Orotidine

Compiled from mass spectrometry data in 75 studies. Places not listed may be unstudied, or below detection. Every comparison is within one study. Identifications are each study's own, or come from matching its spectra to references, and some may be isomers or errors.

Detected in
  blood plasma (Homo sapiens) — 14 studies
  blood serum (Mus musculus) — 8 studies
  urine (Homo sapiens) — 5 studies
  blood serum (Homo sapiens) — 5 studies
  liver (Mus musculus) — 3 studies
  breast milk (Homo sapiens) — 2 studies
  MDA-MB-231 cells (Homo sapiens) — 2 studies
  gastrocnemius muscle (Mus musculus) — 2 studies
  blood plasma (Mus musculus) — 2 studies
  quadriceps muscle (Mus musculus) — 2 studies
  brain (Mus musculus) — 2 studies
  colostrum (Bos taurus) — 1 study
  milk (Bos taurus) — 1 study
  cultured cells (Escherichia coli) — 1 study
  HEK293 cells (Homo sapiens) — 1 study
  HONE-1 cells (Homo sapiens) — 1 study
  NCI-H28 cells (Homo sapiens) — 1 study
  colostrum (Homo sapiens) — 1 study
  Ramos cells (Homo sapiens) — 1 study
  feces (Homo sapiens) — 1 study
  B cells (Homo sapiens) — 1 study
  B cells (Homo sapiens with Human gammaherpesvirus 4) — 1 study
  PC-3M cells (Homo sapiens) — 1 study
  skin (Homo sapiens) — 1 study
  patient-derived xenograft tumor (Homo sapiens with Mus musculus) — 1 study
  breast tumor (Homo sapiens) — 1 study
  meconium (Homo sapiens) — 1 study
  MCF-7 cells (Homo sapiens) — 1 study
  glioblastoma xenograft (Homo sapiens with Mus musculus) — 1 study
  pancreas (Homo sapiens) — 1 study
  Panc 10.05 cells (Homo sapiens) — 1 study
  ISE6 cells (Ixodes scapularis) — 1 study
  ISE6 cells (Ixodes scapularis with Anaplasma phagocytophilum) — 1 study
  ISE6 cells (Ixodes scapularis with Borrelia burgdorferi) — 1 study
  ISE6 cells (Ixodes scapularis with Rickettsia buchneri) — 1 study
  seed (Medicago truncatula) — 1 study
  bone marrow-derived dendritic cells (Mus musculus) — 1 study
  kidney (Mus musculus) — 1 study
  lung (Mus musculus) — 1 study
  lens (Mus musculus) — 1 study
  lens fiber cells (Mus musculus) — 1 study
  epididymal white adipose tissue (Mus musculus) — 1 study
  skeletal muscle (Mus musculus) — 1 study
  visceral white adipose tissue (Mus musculus) — 1 study
  CD8-positive T cells (Mus musculus) — 1 study
  embryonic stem cells (Mus musculus) — 1 study
  prostate (Mus musculus) — 1 study
  placenta (Mus musculus) — 1 study
  fetal serum (Mus musculus) — 1 study
  cecal contents (Mus musculus) — 1 study
  cerebral cortex (Mus musculus) — 1 study
  embryonic fibroblasts (Mus musculus) — 1 study
  striatum (Mus musculus) — 1 study
  heart (Mus musculus) — 1 study
  feces (Mus musculus) — 1 study
  blood serum (Rattus norvegicus) — 1 study
  cultured cells (Saccharomyces cerevisiae) — 1 study
  cultured cells (Streptomyces virginiae) — 1 study
  blood serum (Sus scrofa) — 1 study
  heart (Sus scrofa) — 1 study
  leaf (Vitis vinifera) — 1 study

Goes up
  12 h activation vs naive (0 h), in splenic CD8+ T cells from 8-week-old C57BL/6J mice, cultured in vitro: 2.9× (n=3)
  24 h activation vs naive (0 h), in splenic CD8+ T cells from 8-week-old C57BL/6J mice, cultured in vitro: 12× (n=3)
  48 h activation vs naive (0 h), in splenic CD8+ T cells from 8-week-old C57BL/6J mice, cultured in vitro: 7.2× (n=3)
  96 h after activation vs naive (0 h), in splenic CD8+ T cells from 8-week-old C57BL/6J mice, cultured in vitro: 3.7× (n=3)
  antibiotic treatment vs untreated, in feces of female C57BL/6J mice: 13× (n=8)
  postnatal day 3 vs embryonic day 18, in lenses of wild-type C57BL/6J mice: 1.5× (n=4)
  yogurt (fermented) vs non-fermented milk, in lyophilized dairy products made from cow's milk: 1.6× (n=5)
  clenbuterol (5 days) vs regular water, both overnight fasted, in quadriceps muscle of adult male C57BL/6NTac mice: 1.6× (n=7)
  clenbuterol (5 days) vs regular water, both 60 min after i.p. glucose, in quadriceps muscle of adult male C57BL/6NTac mice: 1.7× (n=7)
  acute wound edge day 1 vs unwounded skin, in skin biopsies from the lower leg of older human adults: 2.9× (n=13)
  acute wound edge day 7 vs unwounded skin, in skin biopsies from the lower leg of older human adults: 2.5× (n=13)
  chronic venous ulcer edge vs unwounded skin, in skin biopsies from the lower leg of older human adults: 3.2× (n=9)

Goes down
  creatine supplementation vs none, both LPS-stimulated in dialyzed-serum medium, in LPS-stimulated bone marrow-derived dendritic cells of mice: 2.4× (n=3)
  Charles River (hyperparasitemia-susceptible) vs Jackson (resistant) vendor mice, in cecal content of 7-week-old female C57BL/6 mice: 4.5× (n=6)
  Envigo (hyperparasitemia-susceptible) vs Jackson (resistant) vendor mice, in cecal content of 7-week-old female C57BL/6 mice: 6.3× (n=6)
  RPMI + galactose vs RPMI + glucose, in cells of Streptococcus pneumoniae blood isolate 4559 (serotype 14): 2× (n=6)
  RPMI + galactose vs RPMI + glucose, in cells of Streptococcus pneumoniae ear isolate 947 (serotype 14): 1.8× (n=6)
  postnatal day 56 vs postnatal day 21, vehicle-treated, in liver of C57BL/6 mice: 1.7× (n=6)
  Hi-MYC vs wild type, both on control diet, in dorsolateral prostate lobes of 24-week-old FVB mice: 9.1× (n=6)
  Hi-MYC vs wild type, both on high-fat diet, in dorsolateral prostate lobes of 24-week-old FVB mice: 7.9× (n=6)